# Lipids of the ischemic mouse brain hemisphere after monocyte depletion with clodronate liposomes, 5 days after transient MCAO

Adult male mice underwent transient middle cerebral artery occlusion, a model of ischemic stroke, and the ischemic hemisphere was taken 5 days later after perfusion with saline. Mice received daily clodronate liposomes from 2 days before surgery. Phagocytes engulf these liposomes and are killed by the released bisphosphonate, which depletes circulating monocytes and so limits the monocyte-derived macrophages that would otherwise infiltrate the infarct. Controls received empty liposomes on the same schedule, and lipids were profiled by reverse-phase LC-MS in negative ion mode.

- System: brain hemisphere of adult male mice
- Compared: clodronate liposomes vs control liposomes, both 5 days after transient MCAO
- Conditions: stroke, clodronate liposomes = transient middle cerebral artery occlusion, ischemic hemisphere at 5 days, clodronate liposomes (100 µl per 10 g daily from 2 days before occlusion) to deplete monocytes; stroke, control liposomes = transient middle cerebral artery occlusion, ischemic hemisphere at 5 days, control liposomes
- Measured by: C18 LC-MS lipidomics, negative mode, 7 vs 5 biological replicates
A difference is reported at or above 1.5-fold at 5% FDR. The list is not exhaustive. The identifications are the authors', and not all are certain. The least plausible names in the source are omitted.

Of 40 compounds compared, none was higher and 1 lower in “stroke, clodronate liposomes” than in “stroke, control liposomes”.

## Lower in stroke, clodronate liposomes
PC O-16:0_20:4: 2.1x, 7/7 agree, q=0.02.

The lipid that fell is an ether-linked phosphatidylcholine carrying arachidonate (PC O-16:0_20:4), a species that rises in the ischemic hemisphere after stroke relative to sham brain. Monocyte depletion therefore partly reverses a stroke-associated change, but clodronate liposomes also deplete other phagocytes, and infarct size varies between animals. Only a small panel of identified phospholipids was tested.